Metabolites identified in silkworm (Bombyx mori) larval Malpighian tubules, negative-mode LC-MS

Malpighian tubules are the excretory organs of insects, filtering haemolymph and getting rid of nitrogenous waste and foreign compounds. The tubules were taken from domesticated silkworm larvae reared either on fresh mulberry leaves or on an artificial diet based on mulberry leaf powder, soybean meal and corn flour. Extracts were profiled by untargeted reverse-phase liquid chromatography–mass spectrometry in negative ion mode, and the names reported across both diets are listed together.

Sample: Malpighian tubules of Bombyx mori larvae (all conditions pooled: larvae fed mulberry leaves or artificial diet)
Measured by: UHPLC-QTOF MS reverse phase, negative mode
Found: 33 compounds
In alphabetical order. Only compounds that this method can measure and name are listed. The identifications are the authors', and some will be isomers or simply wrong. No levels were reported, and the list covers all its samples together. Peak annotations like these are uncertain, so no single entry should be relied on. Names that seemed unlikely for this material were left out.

1-Methylinosine
2-Hydroxy-3-methylbutyric acid
Adenine
Adenosine
Arginine
Chlorogenic acid
Glutamine
Glutaric acid
Gly-Gly
Hydroxyphenyllactic acid
Indolelactic acid
Inosine
LPC 16:0
LPC 18:1
LPE 16:0
LPE 16:1
LPE 18:1
N-Acetylglucosamine 6-phosphate
N-Acetylornithine
NAD+
NADP+
Phenyllactic acid
Pyridoxal 5'-phosphate
S-Adenosylhomocysteine
Saccharopine
Sedoheptulose 7-phosphate
Succinic acid
UDP-glucose
UDP-N-acetylglucosamine
Uric acid
Urocanic acid
Xanthosine
Xanthosine 5'-monophosphate

Uric acid, the main nitrogenous waste product of terrestrial insects, is among the identifications, along with purine nucleosides such as inosine, xanthosine and 1-methylinosine. Chlorogenic acid is a phenolic compound of mulberry leaves and most likely comes from the diet. Nucleotide sugars (UDP-glucose, UDP-N-acetylglucosamine) and redox cofactors (NAD+, NADP+) are also reported.